Title: Serum acylcarnitines in inactive hepatitis B carriers compared with healthy people

Serum from treatment-naive inactive carriers of hepatitis B virus was profiled with a targeted acylcarnitine panel and compared with serum from healthy controls. Inactive carriers are HBeAg-negative, with low viral DNA and normal alanine aminotransferase, so the infection persists with minimal viral activity and liver inflammation. The panel covers carnitine, its precursor deoxycarnitine, short- to long-chain acylcarnitines, and choline, betaine and trimethylamine N-oxide.

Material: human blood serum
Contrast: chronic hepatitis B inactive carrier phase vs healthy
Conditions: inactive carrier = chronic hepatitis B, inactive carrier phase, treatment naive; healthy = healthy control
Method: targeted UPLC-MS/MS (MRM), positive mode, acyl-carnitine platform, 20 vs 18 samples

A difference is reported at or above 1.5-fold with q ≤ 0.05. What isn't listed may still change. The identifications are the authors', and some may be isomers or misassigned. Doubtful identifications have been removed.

Of 17 compounds compared, none was higher and 1 lower in “inactive carrier” than in “healthy”.

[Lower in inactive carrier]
Nonanoylcarnitine — 2.5x, 18/20 agree

Nonanoylcarnitine, a medium-chain acylcarnitine with an odd number of carbons, decreases. Because this is one species in a small targeted panel, it offers no clear view of fatty acid oxidation as a whole.